Title: Phosphoarginine

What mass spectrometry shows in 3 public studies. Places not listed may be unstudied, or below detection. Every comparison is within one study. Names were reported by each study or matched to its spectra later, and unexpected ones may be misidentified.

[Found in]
copepodite (Calanus helgolandicus with Calanus finmarchicus) | 1 study
ISE6 cells (Ixodes scapularis) | 1 study
ISE6 cells (Ixodes scapularis with Anaplasma phagocytophilum) | 1 study
ISE6 cells (Ixodes scapularis with Borrelia burgdorferi) | 1 study
ISE6 cells (Ixodes scapularis with Rickettsia buchneri) | 1 study
epimastigotes (Trypanosoma cruzi) | 1 study